## Metabolites in serum of chow-fed mice before an alpelisib dose

Blood was taken by tail snip from mice fed standard chow at the start of a time course, before an oral dose of the PI3K inhibitor alpelisib, and serum was profiled by hydrophilic interaction LC-MS.

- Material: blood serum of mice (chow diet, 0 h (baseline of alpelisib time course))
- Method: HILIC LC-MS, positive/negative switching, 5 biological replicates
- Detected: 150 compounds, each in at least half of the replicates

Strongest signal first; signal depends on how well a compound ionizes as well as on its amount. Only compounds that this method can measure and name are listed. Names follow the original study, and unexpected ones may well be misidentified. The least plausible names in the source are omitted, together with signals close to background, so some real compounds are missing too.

Palmitic acid; FA 18:2; FA 18:1; FA 16:1; Lactic acid; Myristic acid; FA 18:3; Taurine; FA 22:6; Phenol sulfate; FA 20:4; Pyruvic acid; FA 20:1; FA 22:5.
Glutamine; LPE 18:0; FA 20:5; Succinic acid; Lauric acid; Ketoleucine; Glucose; FA 20:3; Cholesterol sulfate; Pyroglutamic acid; Equol sulfate; Indoxyl sulfate; Allantoin; LPE 22:6.
Leucine; 3-Hydroxybutyric acid; FA 20:2; LPE 20:4; Aconitic acid; Valine; LPE 16:0; LPE 18:2; Alanine; Isoleucine; Inosine; Phenylalanine; 2-Hydroxybutyric acid; Malic acid.
3-Methyl-2-oxobutanoic acid; Catechol sulfate; Citric acid or Isocitric acid; 2-Oxoglutaric acid; Xanthine; FA 22:4; Indolelactic acid; Hypoxanthine; Glutamic acid; Acetylglycine; Proline; Uridine; LPE 18:1; Phenylacetic acid.
N-Acetylaspartic acid; Glycolic acid; LPI 20:4; Inositol; Threonine; Lysine; Hexanoylglycine; Serine; Glycine; Creatinine; Hippuric acid; Cholic acid; Methionine; LPC 16:0.
4-Acetamidobutanoic acid; Threonic acid; Tryptophan; Citrulline; Fumaric acid; Glyceric acid; LPC 18:2; Hydroxyproline; Pantothenic acid; Creatine; Hydrocinnamic acid; Asparagine; LPI 18:0; Pseudouridine.
Cresol sulfate; S1P; N-Acetylserine; N-Acetylthreonine; Glycerol 3-phosphate; Aspartic acid; Pipecolic acid; 4-Hydroxyphenyllactic acid; LPC 14:0; Ornithine; LPC 16:1; Phenyllactic acid; Hexose phosphate; Guanosine.
Indole-3-propionic acid; Kynurenic acid; Alpelisib; Phenylpropionylglycine; Equol 7-O-glucuronide; Anthranilic acid; Isovalerylglycine; 2-Aminoadipic acid; 4-Pyridoxic acid; PE 18:0_20:4; LPC 20:4; Anserine; 2-Oxoadipic acid; LPC 18:1.
Thymidine; Glycerophosphoethanolamine; N-Acetylasparagine; Cytidine; Methylimidazoleacetic acid; Cysteine-glutathione disulfide; gamma-Glu-Leu; Methylhistidine; LPC 22:6; 3,4-Dihydroxyphenylacetic acid; PE 16:0_18:2; 5-Hydroxyindoleacetic acid; PE P-36:4; PE P-38:6.
gamma-Glu-Gly; Equol; PE 18:1_18:2; Uric acid; PE 16:0_20:4; Nicotinamide; PE 18:1_20:4; p-Cresol glucuronide; PE 16:0_22:6; PI 18:0_20:4; Methionine sulfoxide; PE P-18:0/22:6; N-Glycolylneuraminic acid; PE P-18:0/20:4.
PE 18:0_22:6; PE P-38:5; Glycerophosphocholine; Cystine; 3-Ureidopropionic acid; Cer 18:1;O2/24:1; PE 16:0_18:1; SM 18:1;O2/16:0: found in 4 of 5; PC 16:0_18:2; Guanidoacetic acid.

Free long-chain fatty acids, chiefly palmitic, linoleic, oleic and palmitoleic acid, lead the list, with lactate and taurine also abundant. Microbial and diet-derived conjugates such as phenol sulfate, indoxyl sulfate and equol sulfate are also readily detected.